Positive-mode LC-MS metabolites in supernatant of human gastric cancer organoid and cancer-associated fibroblast co-culture on chip

Patient-derived gastric cancer organoids were grown on a microfluidic chip together with cancer-associated fibroblasts, which are activated stromal cells that influence tumour growth and drug response. Supernatant from untreated chips was analysed. The method, reversed-phase LC-MS in positive ion mode, favours amino acids, carnitines and choline-containing lipids.

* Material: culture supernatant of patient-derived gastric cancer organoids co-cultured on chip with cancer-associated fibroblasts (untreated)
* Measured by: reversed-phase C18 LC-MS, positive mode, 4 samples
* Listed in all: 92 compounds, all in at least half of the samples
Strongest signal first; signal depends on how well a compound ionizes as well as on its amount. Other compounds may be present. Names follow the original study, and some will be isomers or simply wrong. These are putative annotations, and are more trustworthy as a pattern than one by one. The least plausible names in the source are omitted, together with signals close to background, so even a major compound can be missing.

1. Leucine
2. Phenylalanine
3. Tyrosine
4. Tryptophan
5. Betaine
6. Creatine
7. Choline
8. Valine
9. Proline
10. Creatinine
11. LPC 18:0
12. LPC 18:1
13. Methionine
14. Hypoxanthine
15. Nicotinamide
16. Isovalerylcarnitine
17. CAR 3:0
18. CAR 2:0
19. Kynurenine
20. Carnitine
21. Glutamine
22. 4-Hydroxyproline
23. gamma-Glu-Leu
24. Lysine
25. Pro-Hyp
26. Citrulline
27. N-Acetylserine
28. gamma-Glu-Val
29. Ornithine
30. Glycerophosphocholine
31. Arginine
32. LPC 14:0
33. Sphingosine
34. CAR 6:0
35. Pyridoxine
36. Cytidine
37. Nicotinic acid
38. gamma-Glu-Phe
39. Guanosine
40. LPC O-16:0
41. CAR 16:0
42. N-Acetylgalactosamine
43. CAR 18:1
44. Spermidine
45. LPC 20:2
46. N6,N6-Dimethyllysine
47. 1-Methyladenosine
48. Gly-Leu
49. Kynurenic acid
50. N-Acetyllysine
51. CAR 16:1
52. Taurine
53. CAR 18:0
54. Asp-Phe
55. LPE 20:4
56. CAR 4:0;OH
57. CAR 14:0
58. Phe-Val
59. N6-Carboxymethyllysine
60. Sphinganine
61. 5'-Methylthioadenosine
62. gamma-Glu-Glu
63. LPC O-18:0
64. gamma-Glu-Gln
65. Lys-Leu
66. Leu-Ile
67. CAR 14:1
68. Phe-Gly
69. CAR 8:0
70. CAR 10:0
71. Pro-Ala
72. Biotin
73. Riboflavin
74. Cystine
75. Leu-Val
76. CAR 12:0
77. Tyr-Lys
78. CAR 18:2
79. N6-Methyladenosine
80. Pro-Tyr
81. N1,N12-Diacetylspermine
82. Spermine
83. CAR 20:4
84. AMP
85. Asp-Trp
86. MG 18:1
87. N-Acetylarginine
88. Arg-Phe
89. N1,N8-Diacetylspermidine
90. 2-Methylguanosine
91. Asn-Gly
92. MG 16:0

Leucine and phenylalanine together account for over half of the signal, with tyrosine, tryptophan, betaine, creatine and choline next. Acylcarnitines from acetyl- to long-chain species are detected, as are kynurenine and kynurenic acid from tryptophan breakdown. Both cell types contribute to the medium, and many entries are medium ingredients.